## Fecal metabolome of placebo-treated patients after allogeneic hematopoietic stem cell transplantation (rows 1–272 of 817)

Stool samples were collected from patients who had received an allogeneic hematopoietic stem cell transplant for a blood cancer. These patients were enrolled in a randomized, placebo-controlled trial of long-term azithromycin, a macrolide antibiotic given to prevent lung complications; in that trial azithromycin was associated with more relapses of the malignancy. This group received placebo. Samples were taken around three months after transplantation, either at the onset of acute graft-versus-host disease or near day 100 in patients without it.

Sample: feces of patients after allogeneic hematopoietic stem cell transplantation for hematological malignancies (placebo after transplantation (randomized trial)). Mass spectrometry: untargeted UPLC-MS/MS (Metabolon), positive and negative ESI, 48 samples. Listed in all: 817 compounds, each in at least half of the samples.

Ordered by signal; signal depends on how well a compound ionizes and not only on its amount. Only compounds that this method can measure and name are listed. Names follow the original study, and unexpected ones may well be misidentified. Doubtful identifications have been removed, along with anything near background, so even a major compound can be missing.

| rank | compound |
| --- | --- |
| 1 | Palmitic acid |
| 2 | Proline |
| 3 | Valine |
| 4 | Glutamic acid |
| 5 | Isoleucine |
| 6 | Leucine |
| 7 | Stearic acid |
| 8 | Phenylalanine |
| 9 | Oleic acid or Vaccenic acid |
| 10 | Lysine |
| 11 | Deoxycarnitine |
| 12 | Alanine |
| 13 | Methionine |
| 14 | Creatine |
| 15 | 5-Aminovaleric acid betaine |
| 16 | 10-Hydroxystearic acid |
| 17 | Succinic acid |
| 18 | Choline |
| 19 | Tyrosine |
| 20 | Citrulline |
| 21 | Myristic acid |
| 22 | Ursodeoxycholic acid |
| 23 | Threonine |
| 24 | 5-Aminopentanoic acid |
| 25 | Creatinine |
| 26 | Tryptophan |
| 27 | Glutamine |
| 28 | Aspartic acid |
| 29 | 2-Piperidone |
| 30 | Linoleic acid |
| 31 | Carnitine |
| 32 | Tyramine |
| 33 | N-Acetylcadaverine |
| 34 | Arginine |
| 35 | Glycine |
| 36 | N-Acetylputrescine |
| 37 | Serine |
| 38 | Cholic acid |
| 39 | N,N,N-Trimethyl-alanylproline betaine |
| 40 | Nicotinic acid |
| 41 | Imidazolepropionic acid |
| 42 | Lithocholic acid |
| 43 | Cholesterol |
| 44 | Methionine sulfoxide |
| 45 | Taurine |
| 46 | Ornithine |
| 47 | Deoxycholic acid |
| 48 | Pentadecanoic acid |
| 49 | Chenodeoxycholic acid |
| 50 | alpha-Tocopherol |
| 51 | Glucose |
| 52 | 2-Aminobutyric acid |
| 53 | Asparagine |
| 54 | Pipecolic acid |
| 55 | Quinic acid |
| 56 | Erythronic acid (tentative) |
| 57 | Palmitoleic acid |
| 58 | N,N-Dimethylalanine |
| 59 | Xanthine |
| 60 | Stachydrine |
| 61 | N-Acetylglucosamine or N-Acetylgalactosamine |
| 62 | Lauric acid |
| 63 | Bilirubin |
| 64 | Heptadecanoic acid |
| 65 | Urocanic acid |
| 66 | Hydroxyproline |
| 67 | N1,N8-Diacetylspermidine (tentative) |
| 68 | N-Methylproline |
| 69 | 7-Methylguanine |
| 70 | N5-Acetylornithine |
| 71 | Betaine |
| 72 | Pi-Methylimidazoleacetic acid |
| 73 | 2-Hydroxy-3-methylbutyric acid |
| 74 | Mycophenolic acid |
| 75 | N6,N6,N6-Trimethyllysine |
| 76 | Pantothenic acid |
| 77 | Guanine |
| 78 | GABA |
| 79 | Deoxycholic acid 3-sulfate |
| 80 | Cer 18:1;O2/16:0 |
| 81 | Glycoursodeoxycholic acid |
| 82 | Chenodeoxycholic acid sulfate |
| 83 | Glycoursodeoxycholic acid sulfate |
| 84 | Norvaline |
| 85 | 4-Pyridoxic acid |
| 86 | Orotic acid |
| 87 | Arachidic acid |
| 88 | FA 18:3 |
| 89 | Glyceric acid |
| 90 | Arachidonic acid |
| 91 | CAR 2:0 |
| 92 | Sphinganine |
| 93 | Methylsuccinic acid |
| 94 | Gly-Val |
| 95 | N-Acetylaspartic acid |
| 96 | Pyroglutamine (tentative) |
| 97 | Ribulonic acid or Xylulonic acid or Lyxonic acid (tentative) |
| 98 | Fructoselysine |
| 99 | N-Acetylhistamine |
| 100 | FA 20:3 |
| 101 | Formiminoglutamic acid |
| 102 | Phosphate |
| 103 | Malic acid |
| 104 | Pheophytin a |
| 105 | N,N-Dimethyl-5-aminovaleric acid |
| 106 | 7-Ketolithocholic acid |
| 107 | Malonic acid |
| 108 | gamma-Tocopherol or beta-Tocopherol |
| 109 | 4-Guanidinobutanoic acid |
| 110 | Isoursodeoxycholic acid sulfate |
| 111 | Phenethylamine |
| 112 | FA 20:1 |
| 113 | Arabonic acid or Xylonic acid |
| 114 | LPC 16:0 |
| 115 | N-Acetylisoputreanine |
| 116 | 3-Hydroxy-3-methylglutaric acid |
| 117 | Threonic acid |
| 118 | N1-Acetylspermidine or N8-Acetylspermidine |
| 119 | Fluconazole |
| 120 | 3-Hydroxystachydrine (tentative) |
| 121 | beta-Alanine |
| 122 | Lactic acid |
| 123 | Sphingosine |
| 124 | Glycocholenic acid sulfate (tentative) |
| 125 | N6,N6-Dimethyllysine |
| 126 | 2-Hydroxypalmitic acid |
| 127 | Trigonelline |
| 128 | N-Acetylglutamic acid |
| 129 | 7-Ketodeoxycholic acid |
| 130 | 1-Methylhistidine |
| 131 | Carotene diol |
| 132 | Glucuronic acid |
| 133 | 1-Methylnicotinamide |
| 134 | Cer 18:0;O2/16:0 |
| 135 | Glycochenodeoxycholic acid |
| 136 | Glycocholic acid |
| 137 | Tricarballylic acid |
| 138 | Pyroglutamic acid |
| 139 | N-Methylpipecolic acid |
| 140 | Tauroursodeoxycholic acid sulfate |
| 141 | MG 16:0 |
| 142 | N-Acetylmethionine sulfoxide |
| 143 | N-Acetylproline |
| 144 | 4-Ureidobutyric acid |
| 145 | Isoursodeoxycholic acid |
| 146 | Calystegine A3 |
| 147 | N-Acetylneuraminic acid |
| 148 | D-Urobilin |
| 149 | 2-Aminoadipic acid |
| 150 | beta-Sitosterol |
| 151 | Oleoyl ethanolamide |
| 152 | Mevalonolactone |
| 153 | Cer 18:0;O3/16:0 |
| 154 | CAR 4:0 |
| 155 | 2-Hydroxy-4-(methylthio)butanoic acid |
| 156 | Stearoyl ethanolamide |
| 157 | 4-Acetamidobutanoic acid |
| 158 | 5-Hydroxypicolinic acid |
| 159 | Guanidoacetic acid |
| 160 | FA 14:1 |
| 161 | N6-Carboxymethyllysine |
| 162 | Tauroursodeoxycholic acid |
| 163 | Histidine |
| 164 | Taurocholic acid |
| 165 | 3-Methylhistidine |
| 166 | SPB 16:0;O2 (tentative) |
| 167 | Carboxyethyl-GABA |
| 168 | N1-Methyl-2-pyridone-5-carboxamide |
| 169 | Linoleoyl ethanolamide |
| 170 | Ribonic acid |
| 171 | Nicotinic acid riboside |
| 172 | Pyridoxamine |
| 173 | cis-Urocanic acid |
| 174 | N2-Acetylornithine |
| 175 | Cadaverine |
| 176 | N-Acetylthreonine |
| 177 | Pro-Hyp |
| 178 | Fumaric acid |
| 179 | Cer 18:1;O2/18:0 (tentative) |
| 180 | Glutaric acid |
| 181 | FA 22:5 |
| 182 | Sphingadienine |
| 183 | Butyrylputrescine or Isobutyrylputrescine |
| 184 | Docosahexaenoic acid |
| 185 | 2-Oxoglutaric acid |
| 186 | CAR 3:0 |
| 187 | N-Acetylserine |
| 188 | Palmitoylethanolamide |
| 189 | Uracil |
| 190 | Succinylcarnitine |
| 191 | Methyl phosphate |
| 192 | Mevalonic acid |
| 193 | 3-Aminoisobutyric acid |
| 194 | Nicotinamide riboside |
| 195 | 5-Hydroxylysine |
| 196 | Methylmalonic acid |
| 197 | Nonadecanoic acid |
| 198 | Imidazolelactic acid |
| 199 | CAR 16:0 |
| 200 | Lactobacillic acid |
| 201 | EPA |
| 202 | Pyridoxine |
| 203 | 2-Hydroxyisocaproic acid |
| 204 | Deoxycholic acid 12-sulfate (tentative) |
| 205 | FA 22:1 |
| 206 | Stigmastadienone |
| 207 | Ursocholic acid |
| 208 | Gly-Ile |
| 209 | Citric acid |
| 210 | Solanidine |
| 211 | gamma-Glu-Leu |
| 212 | N-Acetylalanine |
| 213 | 2-Keto-3-deoxygluconic acid |
| 214 | 2,4-Dihydroxybutanoic acid |
| 215 | N-Acetylglutamine |
| 216 | Acetylagmatine |
| 217 | 2-Hydroxy-3-methylpentanoic acid |
| 218 | 3-Hydroxymargaric acid |
| 219 | Fucose |
| 220 | 1-Methyladenine |
| 221 | N-Carbamoylputrescine |
| 222 | 3-Dehydrosphinganine |
| 223 | FA 22:4 |
| 224 | MG 18:1 |
| 225 | 1-Methylhypoxanthine |
| 226 | 1-Methyl-4-imidazoleacetic acid |
| 227 | Capric acid |
| 228 | 2-Hydroxybutyric acid or 2-Hydroxyisobutyric acid |
| 229 | Arabinose |
| 230 | 12alpha-Hydroxy-3-oxo-5beta-cholanoic acid |
| 231 | N1-Methyl-4-pyridone-3-carboxamide |
| 232 | Uridine |
| 233 | 3-Hydroxyhexadecanoic acid |
| 234 | Cer 18:1;O2/18:1 (tentative) |
| 235 | Adenine |
| 236 | 2-Hydroxyoleic acid |
| 237 | Taurochenodeoxycholic acid |
| 238 | Mesobilirubinogen |
| 239 | Sulfocholic acid |
| 240 | 12-Ketolithocholic acid |
| 241 | Butyric acid or Isobutyric acid |
| 242 | N-Acetyltaurine |
| 243 | 25-Hydroxycholesterol sulfate |
| 244 | N-Acetylarginine |
| 245 | 5-Hydroxymethylfurfural |
| 246 | Pantoic acid |
| 247 | Cholest-4-en-3-one |
| 248 | Dehydrolithocholic acid |
| 249 | Imidazoleacetic acid |
| 250 | Pregnenediol disulfate (tentative) |
| 251 | HexCer 18:1;O2/16:0 |
| 252 | Behenic acid (tentative) |
| 253 | LPE 16:0 |
| 254 | Hypoxanthine |
| 255 | Gluconic acid |
| 256 | Ofloxacin |
| 257 | CAR 4:0;OH |
| 258 | Glycerophosphocholine |
| 259 | 3-Hydroxyisovalerylcarnitine |
| 260 | Homocitrulline |
| 261 | Tryptamine |
| 262 | Thiamine |
| 263 | Pyridoxal |
| 264 | Campesterol |
| 265 | Thymine |
| 266 | Dimethylglycine |
| 267 | Putrescine |
| 268 | 3-Ureidopropionic acid |
| 269 | Pentonic acid (tentative) |
| 270 | Gly-Leu |
| 271 | LacCer 18:1;O2/16:0 |
| 272 | Fructose |

Free long-chain fatty acids and amino acids lead the list, alongside gut microbial products such as 5-aminovaleric acid betaine, deoxycarnitine, imidazolepropionic acid and the secondary bile acids lithocholic and deoxycholic acid. Ursodeoxycholic acid ranks high, which may reflect its routine use as prophylaxis after transplantation. Transplant medications such as mycophenolic acid, cyclosporin A and fluconazole are also detected.